Metabolites of aerobic granular sludge from a laboratory sequencing batch reactor (negative-ion LC-MS)

Aerobic granular sludge consists of dense, self-aggregated microbial granules used in wastewater treatment. Here it was grown in a laboratory sequencing batch reactor fed synthetic acetate-based wastewater. Samples span several signalling-molecule treatments (c-di-GMP and autoinducer-2) and storage and recovery conditions, and are pooled here. Extracts were analysed by reverse-phase LC-MS/MS in negative ion mode.

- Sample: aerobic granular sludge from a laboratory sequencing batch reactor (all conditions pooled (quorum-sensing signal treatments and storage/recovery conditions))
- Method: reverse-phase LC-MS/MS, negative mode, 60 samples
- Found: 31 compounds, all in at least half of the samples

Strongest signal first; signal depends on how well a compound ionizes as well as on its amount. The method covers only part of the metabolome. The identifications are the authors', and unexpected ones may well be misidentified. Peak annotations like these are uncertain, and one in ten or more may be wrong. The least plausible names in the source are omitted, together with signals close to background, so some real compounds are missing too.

Phenyllactic acid; 3-Hydroxydecanoic acid; Phenylpyruvic acid; 4-Hydroxyphenyllactic acid; Pantothenic acid; Riboflavin; Stearic acid; Thymidine; 2-Isopropylmalic acid; 2-Oxo-4-methylthiobutanoic acid; Glutamic acid; Palmitic acid; Biotin; Allantoin; 3-Hydroxybutyric acid; Threonine; Gly-Leu; FMN; Asp-Phe; Histidine; Deoxyuridine.
Deoxyinosine; 3-Hydroxymyristic acid; Glycerol 3-phosphate; Guanosine; N-Acetylglutamic acid; Xanthosine; Uridine; N-Acetylornithine; 5-Methyluridine; Deoxyguanosine.

Phenyllactic acid, phenylpyruvic acid and 4-hydroxyphenyllactic acid are among the strongest signals, all products of aromatic amino acid metabolism. 3-Hydroxydecanoic and 3-hydroxymyristic acids are 3-hydroxy fatty acids typical of bacterial lipid metabolism, for example in lipid A and rhamnolipids. Several B-vitamin cofactors are detected, including pantothenic acid, riboflavin, FMN and biotin.